== Polar metabolites detected in shoots of unstressed Lotus corniculatus var. San Gabriel ==

Birdsfoot trefoil (Lotus corniculatus) is a cultivated forage legume that does not tolerate much salt. Complete shoots of soil-grown control plants, harvested after about a month without added NaCl, were extracted with methanol/chloroform. The polar phase was derivatized and analysed by GC-TOF mass spectrometry. The plants were the untreated reference for a study of long-term salt acclimation.

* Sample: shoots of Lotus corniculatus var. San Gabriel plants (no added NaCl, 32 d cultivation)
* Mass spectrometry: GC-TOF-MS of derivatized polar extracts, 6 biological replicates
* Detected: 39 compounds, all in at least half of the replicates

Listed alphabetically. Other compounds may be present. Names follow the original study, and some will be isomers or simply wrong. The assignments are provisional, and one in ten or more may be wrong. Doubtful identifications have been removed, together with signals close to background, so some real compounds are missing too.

* 2-Isopropylmalic acid
* 3-Hydroxy-3-methylglutaric acid
* 4-Hydroxybenzoic acid
* 4-Hydroxycinnamic acid
* 4-O-Methyl-myo-inositol
* Alanine
* Azelaic acid
* beta-Alanine
* Catechin	seen in 4 of 6
* Citramalic acid
* Dehydroascorbic acid
* Erythronic acid
* Erythronolactone
* Ferulic acid
* Fumaric acid
* Galactaric acid
* Galactinol
* Galactonic acid
* Glucaric acid
* Gluconolactone
* Glucose
* Glutamic acid
* Glyceric acid
* Glycerophosphoglycerol
* Gulonic acid
* Malonic acid
* Methyl glucoside
* myo-Inositol
* Oxalic acid
* Palmitic acid
* Pinitol
* Putrescine
* Raffinose
* Serine
* Spermidine	seen in 3 of 6
* Threonic acid
* Threonine
* Trehalose
* Uric acid

Catechin is detected, consistent with the condensed tannins (proanthocyanidins) that birdsfoot trefoil accumulates in its foliage. Legume cyclitols (pinitol, ononitol), galactinol and raffinose are also present, as are hydroxycinnamic acids such as ferulic and 4-hydroxycinnamic acid.